Lipid mediators in bronchoalveolar lavage fluid of C57BL/6 mice 11 days after influenza A PR8 infection versus time-matched mock

C57BL/6 mice were infected intranasally with 280 plaque-forming units of influenza A/Puerto Rico/8/34 (H1N1) or given PBS, and bronchoalveolar lavage fluid was collected from both groups 11 days later. Eicosanoids and other oxylipins, which drive and resolve inflammation, were quantified by targeted LC-MS/MS with isotope-labelled standards.

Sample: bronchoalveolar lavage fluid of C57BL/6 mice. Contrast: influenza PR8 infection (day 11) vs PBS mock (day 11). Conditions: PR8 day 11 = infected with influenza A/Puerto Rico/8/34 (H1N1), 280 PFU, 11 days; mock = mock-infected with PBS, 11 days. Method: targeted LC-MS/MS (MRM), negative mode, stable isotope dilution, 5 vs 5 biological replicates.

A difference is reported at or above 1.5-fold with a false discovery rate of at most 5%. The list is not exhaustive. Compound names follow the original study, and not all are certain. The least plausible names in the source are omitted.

Of 61 compounds tested, 41 were higher and 3 lower in “PR8 day 11” than in “mock”.

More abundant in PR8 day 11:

| molecule | fold change | same direction in |
| --- | --- | --- |
| 18-HETE | 18-fold | 5/5 |
| 11-HDoHE | 16-fold | 5/5 |
| 18-HEPE | 15-fold | 5/5 |
| LTE4 | 14-fold | 5/5 |
| 8-HDoHE | 13-fold | 5/5 |
| 5,6-DHET | 9.7-fold | 5/5 |
| 20-HDoHE | 8.7-fold | 5/5 |
| Prostaglandin E1 | 8.5-fold | 5/5 |
| 19,20-DiHDPA | 7.8-fold | 5/5 |
| Prostaglandin J2 | 7-fold | 5/5 |
| 16-HDoHE | 6.7-fold | 5/5 |
| 19(20)-EpDPE | 6.5-fold | 5/5 |
| Adrenic acid | 6.4-fold | 5/5 |
| 17(18)-EpETE | 5.8-fold | 5/5 |
| 7-HDoHE | 5.4-fold | 5/5 |
| 16(17)-EpDPE | 5.3-fold | 5/5 |
| 5-HEPE | 4.8-fold | 5/5 |
| 10-HDoHE | 4.7-fold | 5/5 |
| 4-HDoHE | 4.4-fold | 5/5 |
| 5-HETE | 4-fold | 5/5 |
| PGD2 | 3.9-fold | 5/5 |
| 8-HETE | 3.9-fold | 5/5 |
| 13-HDoHE | 3.7-fold | 5/5 |
| 11,12-DiHETrE | 3.6-fold | 5/5 |
| 8,9-DiHETrE | 3.3-fold | 5/5 |
| 9-HOTrE | 3.2-fold | 5/5 |
| 5-oxoETE | 3.1-fold | 5/5 |
| Arachidonic acid | 3-fold | 5/5 |
| 11,12-EET | 2.9-fold | 5/5 |
| 12,13-DiHOME | 2.9-fold | 5/5 |
| 14,15-DiHETrE | 2.9-fold | 5/5 |
| 13-HODE | 2.7-fold | 5/5 |
| 11-HETE | 2.5-fold | 5/5 |
| 15-HETE | 2-fold | 5/5 |
| 8,9-EET | 2-fold | 5/5 |
| 14,15-EET | 2-fold | 5/5 |
| 9-HODE | 1.8-fold | 5/5 |
| 13-HOTrE | 1.7-fold | 5/5 |
| 12,13-EpOME | 1.6-fold | 5/5 |
| Prostaglandin F1alpha | 1.6-fold | 5/5 |
| 9,10-DiHOME | 1.5-fold | 5/5 |

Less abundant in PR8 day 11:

| molecule | fold change | same direction in |
| --- | --- | --- |
| 19-HETE | 3.2-fold | 5/5 |
| Prostaglandin E2 | 2.1-fold | 5/5 |
| 9-OxoODE | 1.6-fold | 4/5 |

18-HETE, 11-HDoHE, 18-HEPE and the cysteinyl leukotriene LTE4 remain strongly raised at this late point. Prostaglandin E2, 19-HETE and 9-oxoODE are lower than in mock-infected lungs, whereas prostaglandin E1 rises about eightfold.